Metabolites detected in mouse intestinal contents by positive-mode reverse-phase LC-MS in a diabetes and resistant starch-lycopene diet study

Diabetic and control mice were fed different diets, one of them containing an RS5-type resistant starch complexed with lycopene, and their intestinal contents were profiled by untargeted LC-MS. Resistant starch escapes digestion in the small intestine and is fermented by colonic bacteria. Lycopene is a carotenoid pigment from tomatoes. This list pools the compounds named across all groups.

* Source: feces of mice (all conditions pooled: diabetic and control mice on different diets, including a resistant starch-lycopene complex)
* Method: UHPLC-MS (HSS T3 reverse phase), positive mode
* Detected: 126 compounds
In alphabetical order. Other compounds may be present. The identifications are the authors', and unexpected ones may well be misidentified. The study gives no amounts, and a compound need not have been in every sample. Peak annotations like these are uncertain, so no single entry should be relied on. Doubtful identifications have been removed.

2'-Deoxyinosine; 2-Aminoadipic acid; 2-Hydroxyglutaric acid; 3-Hydroxy-3-methylglutaric acid; 3-Hydroxyanthranilic acid; 3-Phosphoglyceric acid; 4-Acetamidobutanoic acid; 4-Guanidinobutanoic acid; 4-Hydroxyproline; 4-Pyridoxic acid; 5-Acetamidovaleric acid; 5-Aminopentanoic acid; 5-Methyluridine; 7-Methylguanine; 7alpha-Hydroxy-3-oxochol-4-en-24-oic acid; Adenosine; Ala-Lys; Ala-Tyr; Ala-Val; Arg-Phe; Asparagine; CAR 12:0; CAR 14:0; CAR 14:1; CAR 18:1; CAR 5:0; Choline; Citrulline; Cys-Gly; Deoxyadenosine.
Dihydrodaidzein; Equol; gamma-Glu-Ala; Gln-Phe; Glu-Ala; Glu-Glu; Glu-Ile; Glu-Met; Glu-Pro; Glu-Thr; Glu-Tyr; Glutamic acid; Glutamine; Gly-Ile; Gly-Lys; Gly-Phe; Gly-Pro; Gly-Trp; Gly-Tyr; Gly-Val; Glycerophosphoric acid; Guanine; Hexanoylglycine; His-Leu; His-Ser; Ile-Asp; Ile-Leu; Ile-Ser; Ile-Thr; Indole-3-acetic acid.
Indole-3-carboxaldehyde; Inosine; Leu-Ala; Leu-Met; Leu-Tyr; Leu-Val; Leucine; LPC 17:0; LPC 18:1; LPE 14:0; LPE 15:0; Lys-Gly; Lys-Leu; Lys-Pro; Lys-Val; Lysine; Malic acid; Methionine; Methionine sulfoxide; MG 16:0; MG 18:1; N-Acetylglucosamine; N-Acetylglutamic acid; N-Acetyllysine; N-Acetylputrescine; Ornithine; Palmitamide; Pantothenic acid; Phe-Ala; Phe-Glu.
Phe-Phe; Phe-Pro; Phe-Ser; Phe-Tyr; Pipecolic acid; Pyridoxal; Pyroglutamic acid; S-Adenosylhomocysteine; Sarcosine; Ser-Phe; Ser-Pro; Ser-Trp; Ser-Val; Serine; Sphingosine; Stearamide; Thr-Phe; Thr-Trp; Thymidine; Trp-Asp; Trp-Ile; Trp-Pro; Trp-Ser; Trp-Tyr; Tyr-Asn; Tyr-Asp; Tyr-Lys; Tyr-Phe; Tyr-Ser; Tyramine.
Tyrosine; Urocanic acid; Val-Pro; Val-Ser; Valine; Xanthurenic acid.

Equol and dihydrodaidzein are soy isoflavone metabolites made only by gut bacteria, so they likely reflect soy in the chow. Acylcarnitines, a bile acid intermediate and many small peptides from protein digestion are also among the names. All identifications are putative library matches, and isomeric dipeptides are not reliably distinguished.